# Positive-mode polar metabolites in human red blood cells after an overnight fast

Red blood cells were separated by gentle centrifugation from venous blood of healthy young volunteers drawn after about 10 hours without food, then quenched in cold methanol. A set of identified polar compounds, mostly quaternary amines, acylcarnitines, modified amino acids and nucleosides, was measured by hydrophilic interaction LC-MS in positive ion mode.

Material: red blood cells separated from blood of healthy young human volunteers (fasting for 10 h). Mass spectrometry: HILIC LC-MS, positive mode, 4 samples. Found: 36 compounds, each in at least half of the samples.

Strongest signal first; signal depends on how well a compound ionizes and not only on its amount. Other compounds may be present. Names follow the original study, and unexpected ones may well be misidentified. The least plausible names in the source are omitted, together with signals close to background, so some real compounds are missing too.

Rank	Metabolite
1	Carnitine
2	Betaine
3	CAR 3:0
4	Stachydrine
5	Hypaphorine
6	Caffeine
7	Glycerophosphocholine
8	Trimethyllysine
9	3-Carboxypropyl trimethylammonium
10	N-Acetylglucosamine
11	CAR 4:0
12	Methylhistidine
13	CAR 5:0
14	CAR 10:0
15	Glucosamine
16	N-Acetylornithine
17	N-Acetylcarnosine
18	S-Adenosylhomocysteine
19	Methyllysine
20	CAR 6:0
21	Dimethyllysine
22	CAR 12:0
23	CAR 14:0
24	Kynurenine
25	CAR 8:0
26	S-Adenosylmethionine
27	Cytidine
28	Adenosine
29	N-Acetylleucine
30	Hercynine
31	Adenine
32	Dimethylguanosine
33	N2-Acetyllysine
34	N6-Acetyllysine
35	N-Acetylarginine
36	Carnosine

Carnitine, betaine, propionylcarnitine and the dietary betaines stachydrine and hypaphorine rank highest. The ergothioneine precursor hercynine and the methyl donor S-adenosylmethionine, with its product S-adenosylhomocysteine, are detected. Residual plasma trapped between the cells may contribute to compounds that mainly circulate in plasma.